# Positive-mode metabolite profile of frozen-thawed Chengde hornless goat semen in extender

Semen pooled from several Chengde hornless bucks was diluted in a cryopreservation extender, frozen in straws and thawed slowly at 4 °C before extraction of whole straws with methanol, acetonitrile and water. Some straws had 0.6% sericin, a silk protein with antioxidant properties, added to the extender. The extract therefore contains seminal plasma and extender components alongside sperm metabolites.

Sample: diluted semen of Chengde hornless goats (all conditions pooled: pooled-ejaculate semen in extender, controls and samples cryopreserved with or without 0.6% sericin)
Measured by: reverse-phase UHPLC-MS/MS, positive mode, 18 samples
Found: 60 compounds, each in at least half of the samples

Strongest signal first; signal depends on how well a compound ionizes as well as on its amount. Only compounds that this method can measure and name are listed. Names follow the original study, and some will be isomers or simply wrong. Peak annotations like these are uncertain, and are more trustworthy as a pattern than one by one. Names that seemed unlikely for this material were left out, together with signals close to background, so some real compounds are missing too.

PC O-16:0/22:6; Carnitine; Betaine; 3-Hydroxybutyrylcarnitine; Glycerophosphocholine; CAR 3:0; MG 16:0; LPC 16:0; PC 16:0_18:2; MG 18:0; CAR 4:0; LPC 18:0; PC 16:0_22:6; SM 34:1;O2; CAR 16:0; Adenosine; PC 18:0_18:2; CAR 5:0; CAR 18:1; PE 18:0_20:4; LPC 18:1; Creatine; LPE 18:0; CAR 18:2; PE 16:0_20:4; Dimethylglycine; PC 18:0_22:6; SM 18:1;O2/18:0.
LPC 18:2; CAR 12:0; CAR 6:0; Pro-Leu; 5'-Methylthioadenosine; LPE 16:0; Cholesterol; Ser-Arg; PC 16:0_16:0; 3-Hydroxyisovalerylcarnitine; CAR 10:0; CAR 8:0; PC O-16:0/18:1; CAR 18:0; LPC O-18:0; Thr-Arg; N6,N6,N6-Trimethyllysine; Phe-Arg; AMP; SM 18:1;O2/18:1; LPC 14:0; Glutarylcarnitine; Leu-Val; Glutamic acid; Leu-Glu; Val-Phe; Phe-Phe; Phe-Ala.
Phe-Ser; Tyr-Arg; Val-His; LPE 14:0.

Carnitine, glycerophosphocholine and a long series of short- and long-chain acylcarnitines are prominent. Carnitine and glycerophosphocholine are secreted by the epididymis, and acylcarnitines carry fatty acids into sperm mitochondria for oxidation. An ether-linked choline lipid with a 22:6 chain is the top lipid, fitting the polyunsaturated, ether-lipid-rich membranes of sperm. The replicates are repeat pools of ejaculates collected on different days from the same six bucks, not separate animals.